## Lipidome of human 786-O clear cell renal carcinoma cells carrying a non-targeting sgRNA

786-O is a human clear cell renal cell carcinoma line, a tumour type named for the lipid-rich appearance of its cells. These cells carry a CRISPR-Cas9 construct with a non-targeting guide RNA and are the control line in a study of arachidonic acid-containing phospholipids and susceptibility to ferroptosis. Whole-cell lipids were extracted with chloroform and methanol and profiled by reverse-phase LC-MS/MS.

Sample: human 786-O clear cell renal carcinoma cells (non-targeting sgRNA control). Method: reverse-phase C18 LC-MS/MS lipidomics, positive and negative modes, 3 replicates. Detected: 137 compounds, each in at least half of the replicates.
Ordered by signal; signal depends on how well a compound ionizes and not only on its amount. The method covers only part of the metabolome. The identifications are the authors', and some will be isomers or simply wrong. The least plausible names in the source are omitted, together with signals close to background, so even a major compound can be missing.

PC 16:0_18:1
PC 36:4
PC 38:4
PC 36:3
PE O-18:1_20:4
PI 18:0_20:4
PE 18:0_20:4
TG 18:1_18:1_18:1
PE 18:0_18:1
PC 16:1_18:1
TG 18:1_18:1_20:3
TG 16:0_18:1_18:1
TG 18:1_18:1_22:4
PE 18:1_18:1
TG 18:0_18:1_18:1
PE O-18:1_22:4
PE O-16:1_22:5
PE O-16:1_22:4
SM 34:1;O2
PC 18:1_20:4
PC 18:0_20:4
PC O-36:4
PC 16:0_16:0
TG 18:0_18:1_22:6
PE O-18:1_22:6
TG 18:1_18:1_18:2
PE 18:0_22:4
TG 16:0_18:1_22:5
PE O-16:1_20:4
PE 18:0_22:6
TG 18:0_18:1_22:4
PE O-18:0_22:6
PE O-16:1_22:6
SM 42:2;O2
PC 14:0_16:0
TG 16:0_18:1_18:2
PE O-18:0_22:4
PE 18:0_22:5
PE 16:0_18:1
PS 18:0_22:6
PE O-18:1_22:5
TG 18:1_18:1_20:1
TG 18:1_18:2_18:2
PC O-16:1_20:4
PS 18:0_18:1
TG 16:0_18:0_18:1
TG 16:0_16:1_18:1
TG 16:0_18:1_22:6
TG 18:1_18:1_22:6
PE P-18:1_22:4
TG 16:0_16:0_18:1
PI 18:1_20:4
PE 18:1_20:4
Coenzyme Q10
TG 18:1_20:4_22:4
PE O-18:0_22:5
PC 18:0_22:4
PE P-18:1_22:6
TG 16:1_18:1_18:2
PS 18:0_22:4
PS 18:0_22:5
PI 18:1_18:1
PE 18:1_22:6
PE 18:1_22:4
PE 18:0_20:3
PC 18:0_20:3
SM 42:3;O2
PI 18:0_20:3
PI 18:0_22:4
PC O-18:1_20:4
TG 14:0_16:0_18:1
TG 18:0_18:1_20:1
PG 18:0_18:1
SM 34:2;O2
PE 16:0_22:6
PI 18:0_18:1
PE 16:0_20:4
TG 18:0_18:0_18:1
PS 18:1_18:1
PI 16:0_20:4
CE 20:4
TG 14:0_16:1_18:1
PC O-40:4
PS 16:0_18:1
PG 16:0_18:1
PC O-18:0_20:4
PC O-16:1_18:1
PS 18:0_20:3
SM 32:1;O2
PI 18:0_22:5
PE 18:1_18:2
PE O-18:1_16:0
PI 18:0_22:6
PE 17:0_18:1
PI 16:0_18:1
HexCer 18:1;O2/24:1
PI 18:0_18:2
PE 16:1_18:1
PC 18:0_22:5
PE 16:0_16:1
PC O-16:0_16:0
PS 18:0_20:4
CE 22:6
PE P-18:1_18:1
PE P-18:0_18:1
Cer 18:1;O2/24:0
SM 40:2;O2
PC O-16:1_16:0
SM 33:1;O2
Cer 18:1;O2/16:0
CE 18:2
DG 18:0_18:1
SM 41:2;O2
SM 36:1;O2
SM 40:1;O2
HexCer 18:1;O2/24:0
PG 18:1_18:1
DG 18:1_18:1
DG 16:0_18:1
LPC 18:0
Cer 18:2;O2/24:1
PC O-39:5
CE 20:3
LPC 18:1
SM 36:2;O2
CE 18:1
LPC 16:0
HexCer 18:1;O2/22:0
Cer 40:1;O2
PE 16:1_20:4
LPE 20:4
Cer 34:2;O2
LPE 18:0
Cer 40:2;O2
DG 18:1_20:4
LPC 20:4
HexCer 40:2;O2

Phosphatidylcholines dominate the top, led by PC 16:0_18:1, PC 36:4 and PC 38:4. Ether-linked PE species with 20:4, 22:4, 22:5 or 22:6 chains are numerous. Triglycerides carrying 20:3 or 22:4 chains also rank high. Ionization efficiency differs between lipid classes, so cross-class ranks are approximate.